Title: Negative-mode metabolites in intestinal contents of control-fed red-eared slider turtles

Intestinal contents were taken from red-eared slider turtles (Trachemys scripta elegans) given a control diet. They served as the reference group in a study that transplanted gut microbiota from turtles kept for six months at 10 PSU salinity and added GABA and arginine to the feed. Metabolites were surveyed by untargeted reverse-phase LC-MS in negative ion mode. The mixture reflects diet, host secretions and gut bacterial metabolism together.

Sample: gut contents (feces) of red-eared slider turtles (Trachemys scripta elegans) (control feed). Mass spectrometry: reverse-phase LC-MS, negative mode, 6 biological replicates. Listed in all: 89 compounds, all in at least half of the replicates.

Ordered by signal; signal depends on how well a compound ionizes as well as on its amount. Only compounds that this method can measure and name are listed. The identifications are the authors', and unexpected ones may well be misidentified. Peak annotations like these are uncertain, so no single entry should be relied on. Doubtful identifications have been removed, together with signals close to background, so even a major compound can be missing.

2-Hydroxycaproic acid; Xanthine; 2-Hydroxy-3-methylpentanoic acid; Azelaic acid; Deoxyinosine; Phosphate; Suberic acid; Hypoxanthine; Inosine; 2-Hydroxy-3-methylbutyric acid; Pantothenic acid; Pimelic acid; Glutamic acid; LPE 18:0; Taurine; Sebacic acid; Uridine; Kynurenic acid; Thymidine; N-Acetylneuraminic acid; Phenyllactic acid; N-Acetylaspartic acid; Xanthosine; N-Acetylglutamic acid; Ketoleucine; Uric acid; N2-Acetylornithine; LPC 16:0; LPE 16:0.
Guanine; N-Acetylvaline; Deoxyguanosine; Uracil; LPE 18:1; UMP; Deoxyuridine; dTMP; Guanosine; gamma-Glu-Leu; Ribose 1-phosphate; Malic acid; 4-Pyridoxic acid; Ala-Tyr; 3-Hydroxy-3-methylglutaric acid; LPC 18:0; 4-Hydroxyphenyllactic acid; Phenol sulfate; Ala-Ile; Val-Ile; LPE 18:2; Pyrophosphate; Cytidine 3'-monophosphate; Pseudouridine; LPC 18:1; Gly-Leu; GMP; Glu-Ala; LPC 18:2.
5-Hydroxyindoleacetic acid; 2-Hydroxyadipic acid; gamma-Glu-Ile; N6-Acetyllysine; N-Acetylleucine; Gly-Phe; Phenylpyruvic acid; 2-Oxo-4-methylthiobutanoic acid; gamma-Glu-Gly; AMP; 3'-AMP; 2-Hydroxyglutaric acid; N-Acetylphenylalanine; Asp-Ile; dCMP; Glu-Leu; Arg-Ile; 4-Hydroxyphenylpyruvic acid; Glyceric acid; 2-Isopropylmalic acid; Protocatechuic acid; 3-Hydroxybutyric acid; 2-Hydroxyisobutyric acid; Ala-Val; Ala-Gly; Deoxyribose; Glycerophosphoethanolamine; Indole-3-acetic acid; Glycerol 3-phosphate.
Serine; Fumaric acid.

Purine breakdown products rank high, including xanthine, hypoxanthine, inosine, deoxyinosine and uric acid. Branched or medium-chain 2-hydroxy acids such as 2-hydroxycaproic, 2-hydroxy-3-methylpentanoic and 2-hydroxy-3-methylbutyric acid are also prominent, and these can arise from microbial amino acid metabolism. Medium-chain dicarboxylic acids (azelaic, suberic, pimelic and sebacic acid) form a further visible group.